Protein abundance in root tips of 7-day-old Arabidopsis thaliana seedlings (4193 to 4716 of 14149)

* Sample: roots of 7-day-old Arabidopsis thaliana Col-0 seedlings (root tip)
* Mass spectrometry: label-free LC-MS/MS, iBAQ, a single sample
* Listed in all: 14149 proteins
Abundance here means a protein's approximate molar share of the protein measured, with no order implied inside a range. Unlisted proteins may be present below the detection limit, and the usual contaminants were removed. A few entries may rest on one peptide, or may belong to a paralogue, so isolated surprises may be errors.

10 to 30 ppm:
* 4CL3, 4-coumarate--CoA ligase 3
* 4CLL9, 4-coumarate--CoA ligase-like 9
* AAE18, Probable acyl-activating enzyme 18, peroxisomal
* AAE5, Probable acyl-activating enzyme 5, peroxisomal
* AAPT1, Choline/ethanolaminephosphotransferase 1
* ABCA7, ABC transporter A family member 7
* ACA4, Calcium-transporting ATPase 4, plasma membrane-type
* ACA7, Putative calcium-transporting ATPase 7, plasma membrane-type
* ADT1, Arogenate dehydratase/prephenate dehydratase 1, chloroplastic
* AFPH2, AFP homolog 2
* AGD14, Probable ADP-ribosylation factor GTPase-activating protein AGD14
* AHL20, AT-hook motif nuclear-localized protein 20
* AHL27, AT-hook motif nuclear-localized protein 27
* AKR4C9, NADPH-dependent aldo-keto reductase, chloroplastic
* AL7, PHD finger protein ALFIN-LIKE 7
* ALA1, Phospholipid-transporting ATPase 1
* ALA4, Probable phospholipid-transporting ATPase 4
* ALG11, GDP-Man:Man(3)GlcNAc(2)-PP-Dol alpha-1,2-mannosyltransferase
* ALG9, Alpha-1,2-mannosyltransferase ALG9
* ALN, Allantoinase
* AMT1-2, Ammonium transporter 1 member 2
* APA3, Aspartic proteinase A3
* ARAC1, Rac-like GTP-binding protein ARAC1
* ARAC6, Rac-like GTP-binding protein ARAC6
* ARAD1, Probable arabinosyltransferase ARAD1
* ARO2
* ARR1, Two-component response regulator ARR1
* At1g05150, Uncharacterized TPR repeat-containing protein At1g05150
* At1g05320, Uncharacterized protein At1g05320
* At1g05720, Selenoprotein F
* At1g07040, 2-oxoadipate dioxygenase/decarboxylase, chloroplastic
* At1g09920, TRAF-type domain-containing protein
* At1g10310, NADPH-dependent pterin aldehyde reductase
* At1g10490, RNA cytidine acetyltransferase 1
* At1g10510, Emb2004
* At1g11905, Endoplasmic reticulum transmembrane protein
* At1g12850, At1g12850/F13K23_8
* At1g14300, Protein HGH1 homolog
* At1g15480, Pentatricopeptide repeat-containing protein At1g15480, mitochondrial
* At1g16210, Coiled-coil domain-containing protein
* At1g16790, At1g16790
* At1g19370, F18O14.9
* At1g19600, At1g19600
* At1g20430, Uncharacterized protein
* At1g21370, (thale cress) hypothetical protein
* At1g21680, DPP6 N-terminal domain-like protein
* At1g21850, Sks8
* At1g22970, Cyclin-D1-binding protein
* At1g23170, Uncharacterized protein
* At1g23750, F5O8.30 protein
* At1g24350, AT1G24350 protein
* At1g26300, BSD domain-containing protein
* At1g27190, Probable inactive receptor kinase At1g27190
* At1g28400, F3M18.16
* At1g29830, Uncharacterized protein
* At1g30240, Uncharacterized protein At1g30240
* At1g30730, Berberine bridge enzyme-like 11
* At1g31160, HINT 2
* At1g33470, RNA-binding (RRM/RBD/RNP motifs) family protein
* At1g33810, Uncharacterized protein
* AT1G34350
* At1g47278, IMS import disulfide relay-system CHCH-CHCH-like Cx9C domain-containing protein
* At1g50140, P-loop containing nucleoside triphosphate hydrolases superfamily protein
* At1g51560, CREG-like beta-barrel domain-containing protein
* At1g52540, non-specific serine/threonine protein kinase
* At1g56145, non-specific serine/threonine protein kinase
* At1g56423, Uncharacterized protein
* At1g56660, Uncharacterized protein
* At1g58280, Phosphoglycerate mutase-like protein 2
* At1g60620, DNA-directed RNA polymerases I and III subunit RPAC1
* AT1G64370
* At1g65150, T23K8.6
* At1g67250, (thale cress) hypothetical protein
* At1g71170, Probable 3-hydroxyisobutyrate dehydrogenase-like 2, mitochondrial
* At1g71780, WD repeat protein
* At1g72340, Translation initiation factor eIF2B subunit alpha
* At1g72480, Uncharacterized protein At1g72480
* At1g73940, (thale cress) hypothetical protein
* At1g75220, Sugar transporter ERD6-like 6
* At1g78800, Alpha-1,3/1,6-mannosyltransferase ALG2
* At2g02160, Zinc finger CCCH domain-containing protein 17
* At2g02400, NAD(P)-binding Rossmann-fold superfamily protein
* At2g03430, Putative ankyrin
* At2g15240, At2g15240/F15A23.2
* At2g16460, Uncharacterized protein
* At2g19490, DNA repair protein recA homolog 3, mitochondrial
* At2g19880, ceramide glucosyltransferase
* At2g20690, Riboflavin synthase
* At2g23820, 5'-deoxynucleotidase
* At2g25830, Probable transcriptional regulatory protein At2g25830
* At2g26810, Methyltransferase family protein
* At2g27500, Glucan endo-1,3-beta-glucosidase 14
* At2g32170, Uncharacterized protein At2g32170
* At2g34570, Uncharacterized protein At2g34570
* At2g35920, DExH-box ATP-dependent RNA helicase DExH1
* At2g37540, NAD(P)-binding Rossmann-fold superfamily protein
* At2g41600, Mitochondrial glycoprotein family protein
* At2g46000, At2g46000
* At2g46900, AT2G46900 protein
* At3g01160, Pre-rRNA-processing ESF1-like protein
* At3g01850, Ribulose-phosphate 3-epimerase
* At3g01930, Major facilitator superfamily protein
* At3g03320, ASCH domain-containing protein
* At3g03330, AT3g03330/T21P5_25
* At3g03570, (thale cress) hypothetical protein
* At3g04470, Uncharacterized protein At3g04470
* At3g05100, Methyltransferase type 12 domain-containing protein
* At3g05150, Sugar transporter ERD6-like 8
* AT3G06670
* At3g07690, Glycerol-3-phosphate dehydrogenase [NAD(+)] At3g07690, cytosolic
* At3g08910, J domain-containing protein
* At3g12010, C18orf8
* At3g12030, Calcium load-activated calcium channel
* At3g13230, At3g13230
* At3g15650, Alpha/beta-Hydrolases superfamily protein
* AT3G15690
* At3g16565, Threonyl and alanyl tRNA synthetase second additional domain-containing protein
* At3g18430, Calcineurin b subunit (Protein phosphatase 2b regulatory subunit)-like protein
* At3g19430, Late embryogenesis abundant protein-related / LEA protein-like protein
* At3g20920, Translocation protein SEC62
* At3g24040, Glycosyltransferase
* At3g26770, Alcohol dehydrogenase-like protein
* AT3G26780
* At3g45400, Exostosin GT47 domain-containing protein
* At3g47560, Alpha/beta-Hydrolases superfamily protein
* At3g50370, Uncharacterized protein
* At3g51100, Altered inheritance of mitochondria protein
* At3g51250, Senescence/dehydration-associated protein At3g51250
* At3g51890, Clathrin light chain 3
* At3g52640/At3g52650, Nicastrin
* At3g52760, Protein YIP
* At3g54440, beta-galactosidase
* At3g56210, ARM repeat superfamily protein
* AT3G58110
* At3g59500, Integral membrane HRF1 family protein
* At3g62010, Metal ion-binding protein
* At4g01040, Chitinase domain-containing protein 1
* At4g01410, At4g01410
* At4g06599, Ubiquitin-like domain-containing CTD phosphatase
* At4g08310, AT4G08310 protein
* At4g10360, AT4G10360 protein
* At4g11410, NAD(P)-binding Rossmann-fold superfamily protein
* At4g11860, Uncharacterized protein AT4g11860
* At4g13200, Uncharacterized protein At4g13200, chloroplastic
* At4g16695, Transmembrane protein
* At4g16800, Probable enoyl-CoA hydratase 2, mitochondrial
* At4g19150, Ankyrin repeat family protein
* At4g22300, Probable carboxylesterase SOBER1-like
* At4g23730, glucose-6-phosphate 1-epimerase
* At4g23885, Uncharacterized protein
* At4g24270, RRM domain-containing protein
* At4g25870, At4g25870
* At4g26130, AT4g26130/F20B18_240
* At4g26965, NADH dehydrogenase [ubiquinone] 1 alpha subcomplex subunit 12
* At4g27680, 26S proteasome regulatory particle chain RPT6-like protein
* At4g28706, PfkB-like carbohydrate kinase family protein
* At4g30500, Uncharacterized protein AT4g30500
* At4g31080, Lunapark zinc ribbon domain-containing protein
* At4g32680, Transmembrane protein
* At4g33120, Uncharacterized protein
* At4g33760, Aspartate--tRNA ligase, chloroplastic/mitochondrial
* At4g36440, G-protein coupled receptor
* At4g36945, PI-PLC X domain-containing protein At5g67130
* At5g02280, Trafficking protein particle complex subunit
* At5g04885, Uncharacterized protein At5g04885
* At5g06290, 2-Cys peroxiredoxin BAS1-like, chloroplastic
* At5g09300, 2-oxoisovalerate dehydrogenase subunit alpha 2, mitochondrial
* At5g09880, Splicing factor-like protein
* At5g10050, 3-oxoacyl-[acyl-carrier-protein] reductase
* At5g10950, Tudor/PWWP/MBT superfamily protein
* At5g12950, Proline-tRNA ligase (DUF1680)
* At5g15270, RNA-binding KH domain-containing protein
* At5g17390, (thale cress) hypothetical protein
* AT5G17900
* At5g18200, ADP-glucose phosphorylase
* At5g18250, Transmembrane protein
* At5g18500, Probable receptor-like protein kinase At5g18500
* AT5G19290
* At5g19300, At5g19300
* At5g19590, (thale cress) hypothetical protein
* At5g20600, AT5g20600/F7C8_190
* AT5G23200
* At5g24940, Probable protein phosphatase 2C 71
* At5g25270, Ubiquitin-like superfamily protein
* At5g27410, Branched-chain-amino-acid aminotransferase-like protein 2
* At5g38020, At5g38020
* AT5G38600
* At5g41770, Crooked neck protein, putative / cell cycle protein
* At5g43580, Uncharacterized protein At5g43580
* At5g44480, Putative UDP-arabinose 4-epimerase 4
* At5g44550, CASP-like protein 1B1
* At5g44710, Small ribosomal subunit protein mS33
* At5g45160, Protein ROOT HAIR DEFECTIVE 3 homolog 2
* AT5G46840
* At5g49210, AT5g49210/K21P3_8
* At5g50840, Alpha-taxilin-like protein
* At5g51140, RNA pseudouridine synthase 7
* AT5G51410
* At5g52370, 28S ribosomal S34 protein
* At5g53330, (thale cress) hypothetical protein
* At5g53800, Uncharacterized protein
* AT5G54100
* At5g55860, WEB family protein At5g55860
* At5g58410, E3 ubiquitin-protein ligase listerin
* AT5G58740
* At5g59480, Putative ripening-related protein-like
* At5g59940, Cysteine/Histidine-rich C1 domain family protein
* At5g61330, Uncharacterized protein
* At5g61450, P-loop containing nucleoside triphosphate hydrolases superfamily protein
* At5g63000, Complex I assembly factor TIMMDC1, mitochondrial
* At5g64160, (thale cress) hypothetical protein
* At5g66230, Chalcone-flavonone isomerase family protein
* At5g66290, BLOC-1-related complex subunit 5
* At5g66670, UPF0496 protein At5g66670
* AtbZIP52
* ATG18A, Autophagy-related protein 18a
* ATP23, Mitochondrial inner membrane protease ATP23
* ATS3B, Embryo-specific protein ATS3B
* ATXR2, Histone-lysine N-methyltransferase ATXR2
* AUG4, AUGMIN subunit 4
* B3GALT12, Probable beta-1,3-galactosyltransferase 12
* BAG3, BAG family molecular chaperone regulator 3
* BAG4, BAG family molecular chaperone regulator 4
* BET12, Bet1-like SNARE 1-2
* BGLU46, Beta-glucosidase 46
* BRR2C, DExH-box ATP-dependent RNA helicase DExH14
* BXL4, Beta-D-xylosidase 4
* BZIP30, bZIP transcription factor 30
* CAMTA5, Calmodulin-binding transcription activator 5
* CAT1, Catalase-1
* CBSCBS2, SNF1-related protein kinase regulatory subunit gamma-1-like
* CDC48D, Cell division control protein 48 homolog D
* CHLH, Magnesium-chelatase subunit ChlH, chloroplastic
* CID3, Polyadenylate-binding protein-interacting protein 3
* CID7, Polyadenylate-binding protein-interacting protein 7
* CJD1, Protein CHLOROPLAST J-LIKE DOMAIN 1, chloroplastic
* CKB1, Casein kinase II subunit beta-1
* CLPP3, ATP-dependent Clp protease proteolytic subunit 3, chloroplastic
* CLPT1, ATP-dependent Clp protease ATP-binding subunit CLPT1, chloroplastic
* CM1, Chorismate mutase 1, chloroplastic
* CM2, Chorismate mutase 2
* COAE, Dephospho-CoA kinase
* COBL5, COBRA-like protein 5
* COBL7, COBRA-like protein 7
* COPT2, Copper transporter 2
* CPI1, Cycloeucalenol cycloisomerase
* CPK4, Calcium-dependent protein kinase 4
* CPN60B4, Chaperonin 60 subunit beta 4, chloroplastic
* CPSF160, Cleavage and polyadenylation specificity factor subunit 1
* CRRSP38, Cysteine-rich repeat secretory protein 38
* CSP3, Cold shock domain-containing protein 3
* CTU2, Cytoplasmic tRNA 2-thiolation protein 2
* CuAOgamma2, Amine oxidase [copper-containing] gamma 2
* CXE13, Probable carboxylesterase 13
* CXIP4, CAX-interacting protein 4
* CYP63, Peptidyl-prolyl cis-trans isomerase CYP63
* CYP65, Peptidyl-prolyl cis-trans isomerase CYP65
* CYP705A22, Cytochrome P450 705A22
* CYP705A25
* CYP71B34, Cytochrome P450 71B34
* CYP72A7
* CYP86A1, Cytochrome P450 86A1
* DABB1, Stress-response A/B barrel domain-containing protein DABB1
* DAD1, Dolichyl-diphosphooligosaccharide--protein glycosyltransferase subunit DAD1
* DBR1, Lariat debranching enzyme
* DER2.2, Derlin-2.2
* DHDPS1, 4-hydroxy-tetrahydrodipicolinate synthase 1, chloroplastic
* DIR2, Dirigent protein 2
* DPE1, 4-alpha-glucanotransferase DPE1, chloroplastic/amyloplastic
* DXO1, NAD-capped RNA hydrolase DXO1
* EBM, Mannosylglycoprotein endo-beta-mannosidase
* EBS, Chromatin remodeling protein EBS
* EDS1, Protein EDS1
* EIF4G, Eukaryotic translation initiation factor 4G
* EIN2, Ethylene-insensitive protein 2
* EMB2768, Tyrosine--tRNA ligase, chloroplastic/mitochondrial
* EPSIN3, Clathrin interactor EPSIN 3
* ERABP1, Auxin-binding protein 1
* ERD6, Sugar transporter ERD6
* ESP1
* FCLY, Farnesylcysteine lyase
* FLS3, Flavonol synthase 3
* FPP6, Filament-like plant protein 6
* FPS2, Farnesyl pyrophosphate synthase 2
* FTSH10, ATP-dependent zinc metalloprotease FTSH 10, mitochondrial
* GAE1, UDP-glucuronate 4-epimerase 1
* GAUT10, Probable galacturonosyltransferase 10
* GAUT11, Hexosyltransferase GAUT11
* GGH3, Probable gamma-glutamyl hydrolase 3
* GGR, Heterodimeric geranylgeranyl pyrophosphate synthase small subunit, chloroplastic
* GGT1, Glutathione hydrolase 1
* GLIP2, GDSL esterase/lipase 2
* GLUTRBP, Glutamyl-tRNA reductase-binding protein, chloroplastic
* GNA1, Glucosamine 6-phosphate N-acetyltransferase
* GONST3, GDP-mannose transporter GONST3
* GOS12, Golgi SNAP receptor complex member 1-2
* GPAT4, Glycerol-3-phosphate 2-O-acyltransferase 4
* GRV2, DnaJ homolog subfamily C GRV2
* GRXS14, Monothiol glutaredoxin-S14, chloroplastic
* GT-2, Trihelix transcription factor GT-2
* GULLO2, L-gulonolactone oxidase 2
* GULLO3, L-gulonolactone oxidase 3
* HDA15, Histone deacetylase 15
* HDA19, Histone deacetylase 19
* HDA9, Histone deacetylase 9
* HEME1, Uroporphyrinogen decarboxylase 1, chloroplastic
* HGO, Homogentisate 1,2-dioxygenase
* HINT4, Bifunctional adenosine 5'-phosphosulfate phosphorylase/adenylylsulfatase HINT4
* HISN5A, Imidazoleglycerol-phosphate dehydratase 1, chloroplastic
* HMG1, 3-hydroxy-3-methylglutaryl-coenzyme A reductase 1
* HRD1B, ERAD-associated E3 ubiquitin-protein ligase HRD1B
* HUA1, Zinc finger CCCH domain-containing protein 37
* IDN2, Protein INVOLVED IN DE NOVO 2
* IMK2, Probably inactive leucine-rich repeat receptor-like protein kinase IMK2
* INH3, Protein phosphatase 1 regulatory subunit INH3
* IPI:F1
* IPK1, Inositol-pentakisphosphate 2-kinase
* IQD28, Protein IQ-DOMAIN 28
* IQD32, Protein IQ-DOMAIN 32
* IRX14, Beta-1,4-xylosyltransferase IRX14
* ISA1, Isoamylase 1, chloroplastic
* ISPF, 2-C-methyl-D-erythritol 2,4-cyclodiphosphate synthase, chloroplastic
* JMJ22, Arginine-specific demethylase JMJ22
* JMJ30, Lysine-specific demethylase JMJ30
* KCS4, 3-ketoacyl-CoA synthase 4
* KCS9, 3-ketoacyl-CoA synthase 9
* KIN14B, Kinesin-like protein KIN-14B
* KIN14M, Kinesin-like protein KIN-14M
* KINB1, SNF1-related protein kinase regulatory subunit beta-1
* LAC1, Laccase-1
* LAMP1, Probable glutamate carboxypeptidase LAMP1
* LCB2a, Long chain base biosynthesis protein 2a
* LESV, Protein LIKE EARLY STARVATION, chloroplastic
* LIP2, Octanoyltransferase LIP2, mitochondrial
* LON2, Lon protease homolog 2, peroxisomal
* LSM3A, Sm-like protein LSM3A
* LYSA1, Diaminopimelate decarboxylase 1, chloroplastic
* MAD2, Mitotic spindle checkpoint protein MAD2
* MAP65-2, 65-kDa microtubule-associated protein 2
* MCM6, DNA replication licensing factor MCM6
* MDC12.19, Protein GET4
* MEMB11, Membrin-11
* MIP3, Sec1 family domain-containing protein MIP3
* MitHPPK/DHPS, Folate synthesis bifunctional protein, mitochondrial
* MKK1, Mitogen-activated protein kinase kinase 1
* MNS2, Mannosyl-oligosaccharide 1,2-alpha-mannosidase MNS2
* MOS4, Pre-mRNA-splicing factor SPF27 homolog
* MPK16, Mitogen-activated protein kinase 16
* MS3, 5-methyltetrahydropteroyltriglutamate--homocysteine methyltransferase 3, chloroplastic
* MSI3, WD-40 repeat-containing protein MSI3
* MSRB2, Peptide methionine sulfoxide reductase B2, chloroplastic
* MSSP1, Monosaccharide-sensing protein 1
* MTPA2, Metal tolerance protein A2
* MTR4, DExH-box ATP-dependent RNA helicase DExH9
* MYH, Adenine DNA glycosylase
* NAA25, N-terminal acetyltransferase B complex auxiliary subunit NAA25
* NBR1, Protein NBR1 homolog
* NCA1, Protein NCA1
* NDT2, Nicotinamide adenine dinucleotide transporter 2, mitochondrial
* NFYC9, Nuclear transcription factor Y subunit C-9
* NGA1, B3 domain-containing transcription factor NGA1
* NHL10, NDR1/HIN1-like protein 10
* NIA1, Nitrate reductase [NADH] 1
* NLE1, Notchless protein homolog
* NOC2, Nucleolar complex-associated protein 2
* NOC3, Nucleolar complex-associated protein 3
* NPF5.16, Protein NRT1/ PTR FAMILY 5.16
* NPY5, Phototropic-responsive NPH3 family protein NPY5
* NUP1, Nuclear pore complex protein NUP1
* NUP43, Nuclear pore complex protein NUP43
* NUP85, Nuclear pore complex protein NUP85
* OASA2, Putative inactive cysteine synthase 2
* OEP80, Outer envelope protein 80, chloroplastic
* OFUT1, O-fucosyltransferase 1
* OFUT35, O-fucosyltransferase 35
* OMA1, Mitochondrial metalloendopeptidase OMA1
* OVA2, Isoleucine--tRNA ligase, chloroplastic/mitochondrial
* OVA3, Glutamate--tRNA ligase, chloroplastic/mitochondrial
* OVA5, Lysine--tRNA ligase, chloroplastic/mitochondrial
* OVA7, Serine--tRNA ligase, chloroplastic/mitochondrial
* PAP15, Purple acid phosphatase 15
* PBL35, Serine/threonine-protein kinase PBL35
* PDC1, Pyruvate decarboxylase 1
* PDF1A, Peptide deformylase 1A, chloroplastic/mitochondrial
* PDLP5, Plasmodesmata-located protein 5
* PDLP7, Plasmodesmata-located protein 7
* PDS5C, Sister chromatid cohesion protein PDS5 homolog C
* PDX11, Pyridoxal 5'-phosphate synthase subunit PDX1.1
* PEL1, Protein PELOTA 1
* PES1, Phytyl ester synthase 1, chloroplastic
* PEX11A, Peroxisomal membrane protein 11A
* PIRL4, Plant intracellular Ras-group-related LRR protein 4
* PIRL6, Plant intracellular Ras-group-related LRR protein 6
* PKL, CHD3-type chromatin-remodeling factor PICKLE
* PLIM2A, LIM domain-containing protein PLIM2a
* PLIM2B, LIM domain-containing protein PLIM2b
* PMAT1, Phenolic glucoside malonyltransferase 1
* PME24, Putative pectinesterase/pectinesterase inhibitor 24
* PME33, Probable pectinesterase/pectinesterase inhibitor 33
* PME51, Probable pectinesterase/pectinesterase inhibitor 51
* PME7, Probable pectinesterase/pectinesterase inhibitor 7
* PNG1, Peptide-N(4)-(N-acetyl-beta-glucosaminyl)asparagine amidase
* POB1, BTB/POZ domain-containing protein POB1
* POLA2
* PP2A2, Serine/threonine-protein phosphatase PP2A-2 catalytic subunit
* PP7, Serine/threonine-protein phosphatase 7
* PRA1D, PRA1 family protein D
* PRP38, Pre-mRNA-splicing factor 38
* PRP40A, Pre-mRNA-processing protein 40A
* PRS2, Ribose-phosphate pyrophosphokinase 2, chloroplastic
* PSE1, Protein LEAD-SENSITIVE 1
* PUB4, U-box domain-containing protein 4
* PUB42, Putative U-box domain-containing protein 42
* PUR3, Phosphoribosylglycinamide formyltransferase, chloroplastic
* PVA43, Vesicle-associated protein 4-3
* PXN, Peroxisomal nicotinamide adenine dinucleotide carrier
* QSOX2, Sulfhydryl oxidase 2
* QUA2, Probable pectin methyltransferase QUA2
* RABF2A, Ras-related protein RABF2a
* RABG3B, Ras-related protein RABG3b
* RAD52-1, DNA repair RAD52-like protein 1, mitochondrial
* RANBPM, Ran-binding protein M homolog
* RBM25, RNA-binding motif protein 25
* REIL1, Cytoplasmic 60S subunit biogenesis factor REI1 homolog 1
* RER1B, Protein RER1B
* RFC3, Replication factor C subunit 3
* RH17, DEAD-box ATP-dependent RNA helicase 17
* RH24, DEAD-box ATP-dependent RNA helicase 24
* RH25, DEAD-box ATP-dependent RNA helicase 25
* RH26, DEAD-box ATP-dependent RNA helicase 26
* RH30, DEAD-box ATP-dependent RNA helicase 30
* RH46, DEAD-box ATP-dependent RNA helicase 46
* RH57, DEAD-box ATP-dependent RNA helicase 57
* RLPH2, Tyrosine-protein phosphatase RLPH2
* RPA2B, Replication protein A 32 kDa subunit B
* RPL1, Large ribosomal subunit protein uL1c
* RPL11, Large ribosomal subunit protein uL11c
* RPL31, Large ribosomal subunit protein bL31c
* RPL35AD, Large ribosomal subunit protein eL33x
* RPL35D, Large ribosomal subunit protein uL29w
* RPL6, Large ribosomal subunit protein uL6c
* RPS13, Small ribosomal subunit protein uS13c
* RPS17, Small ribosomal subunit protein uS17c
* rps4, Small ribosomal subunit protein uS4c
* RPS8B, Small ribosomal subunit protein eS8y
* RPT6B, 26S proteasome regulatory subunit 8 homolog B
* SAE1A, SUMO-activating enzyme subunit 1A
* SAT3, Serine acetyltransferase 3, mitochondrial
* SBT2.3, Subtilisin-like protease SBT2.3
* SBT2.6, Subtilisin-like protease SBT2.6
* SCD1, DENN domain and WD repeat-containing protein SCD1
* SCL5, Scarecrow-like protein 5
* SCPL51, Serine carboxypeptidase-like 51
* SD113, G-type lectin S-receptor-like serine/threonine-protein kinase SD1-13
* SDH3-1
* SDH7A, Succinate dehydrogenase subunit 7A, mitochondrial
* SEC3A, Exocyst complex component SEC3A
* SFC1, Mitochondrial succinate-fumarate transporter 1
* SFR2, Galactolipid galactosyltransferase SFR2, chloroplastic
* SMC1, Structural maintenance of chromosomes protein 1
* SMC2-1, Structural maintenance of chromosomes protein 2-1
* SP1L4, Protein SPIRAL1-like 4
* SPK1, Guanine nucleotide exchange factor SPIKE 1
* SPP, Stromal processing peptidase, chloroplastic
* SQD1, UDP-sulfoquinovose synthase, chloroplastic
* SQE1, Squalene epoxidase 1
* SRK2D, Serine/threonine-protein kinase SRK2D
* SSL3, Protein STRICTOSIDINE SYNTHASE-LIKE 3
* STIC2, Nucleoid-associated protein At2g24020, chloroplastic
* SYP121, Syntaxin-121
* SYP43, Syntaxin-43
* SYP52, Syntaxin-52
* TBL41, Protein trichome birefringence-like 41
* TCP8, Transcription factor TCP8
* TED6, Protein TRACHEARY ELEMENT DIFFERENTIATION-RELATED 6
* TED7, Protein TRACHEARY ELEMENT DIFFERENTIATION-RELATED 7
* TET6, Tetraspanin-6
* TET7, Tetraspanin-7
* TH2, Bifunctional TH2 protein, mitochondrial
* THAL, Protein THALLO
* THO6, THO complex subunit 6
* THY-2, Bifunctional dihydrofolate reductase-thymidylate synthase 2
* TIC100, Protein TIC 100
* TIC22, Protein TIC 22, chloroplastic
* TIC56, Protein TIC 56, chloroplastic
* TIM22-2, Chloroplastic import inner membrane translocase subunit TIM22-2
* TMK3, Receptor-like kinase TMK3
* TMN4, Transmembrane 9 superfamily member 4
* TOC33, Translocase of chloroplast 33, chloroplastic
* TOL6, TOM1-like protein 6
* TOM20-4, Mitochondrial import receptor subunit TOM20-4
* TOPP3, Serine/threonine-protein phosphatase PP1 isozyme 3
* TOR1, Microtubule-associated protein TORTIFOLIA1
* TPPG, Probable trehalose-phosphate phosphatase G
* TPR4, Topless-related protein 4
* TPS1, Alpha,alpha-trehalose-phosphate synthase [UDP-forming] 1
* TPS10, Probable alpha,alpha-trehalose-phosphate synthase [UDP-forming] 10
* TPS22, Terpenoid synthase 22
* TPS27
* TPS9, Probable alpha,alpha-trehalose-phosphate synthase [UDP-forming] 9
* TRI, Tropinone reductase homolog At2g29330
* UBC16, Probable ubiquitin-conjugating enzyme E2 16
* UBC18, Probable ubiquitin-conjugating enzyme E2 18
* UBP8, Ubiquitin carboxyl-terminal hydrolase 8
* UGT71B1, UDP-glycosyltransferase 71B1
* UGT71C2, UDP-glycosyltransferase 71C2
* UGT71C3, UDP-glycosyltransferase 71C3
* UGT84A1, UDP-glycosyltransferase 84A1
* UGT85A1, UDP-glycosyltransferase 85A1
* UGT86A2, UDP-glycosyltransferase 86A2
* UGT89B1, Flavonol 3-O-glucosyltransferase UGT89B1
* UKL1, Uridine/cytidine kinase UKL1, chloroplastic
* URM1-1, Ubiquitin-related modifier 1 homolog 1
* VIP6, Protein CTR9 homolog
* WDR26, WD repeat-containing protein 26 homolog
* WEB1, Protein WEAK CHLOROPLAST MOVEMENT UNDER BLUE LIGHT 1
* WIN2, Probable protein phosphatase 2C 59
* XI-2, Myosin-6
* XPT, Xylulose 5-phosphate/phosphate translocator, chloroplastic
* XRN2, 5'-3' exoribonuclease 2
* XTH15, Xyloglucan endotransglucosylase/hydrolase protein 15
* XTH16, Probable xyloglucan endotransglucosylase/hydrolase protein 16
* XYN3, Endo-1,4-beta-xylanase 3
* YSL6, Probable metal-nicotianamine transporter YSL6